Title: TG 20:4_33:2

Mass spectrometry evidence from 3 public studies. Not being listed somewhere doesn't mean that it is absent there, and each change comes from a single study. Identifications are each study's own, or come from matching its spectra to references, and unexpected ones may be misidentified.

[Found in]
blood serum (Homo sapiens); 1 study
breast cancer cell lines (Homo sapiens); 1 study
EO771 cells (Mus musculus); 1 study

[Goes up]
palmitoleic acid (5 µM, 2 days) vs DMSO [mouse EO771 breast cancer cells]: 1.6x (n=3)